## LPG 18:3

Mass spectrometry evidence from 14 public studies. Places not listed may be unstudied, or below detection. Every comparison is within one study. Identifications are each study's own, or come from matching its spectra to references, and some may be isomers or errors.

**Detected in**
- whole organism (Bombyx mori) — 1 study
- leaf (Camellia sinensis) — 1 study
- inflorescence (Cannabis sativa) — 1 study
- leaf (Chimonobambusa quadrangularis) — 1 study
- cultured cells (Chlorella sp.) — 1 study
- root (Cucurbita pepo) — 1 study
- root (Glycine max) — 1 study
- flower bud (Malus domestica) — 1 study
- leaf (Nicotiana tabacum with Bacillus velezensis) — 1 study
- seedling (Oryza sativa) — 1 study
- root (Prunus mume with Prunus persica) — 1 study
- root (Prunus mume) — 1 study
- cultured cells (Pseudo-nitzschia multistriata) — 1 study
- bark (Salix integra) — 1 study
- bark (Salix miyabeana) — 1 study
- flower (Salix songarica) — 1 study
- leaf (Salix songarica) — 1 study
- bark (Salix × jiangsuensis) — 1 study

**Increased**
- Prunus mume rootstock vs Prunus persica rootstock — root graft interface of Prunus mume 'Longyan' grafted plants — 3.7-fold (n=6)

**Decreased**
- 200 mM NaCl vs water (1 day) — roots of Cucurbita pepo cv. Xinhu 105 seedlings — 1.7-fold (n=3)
- hydrogen-rich water vs water (1 day) — roots of Cucurbita pepo cv. Xinhu 105 seedlings — 2-fold (n=3)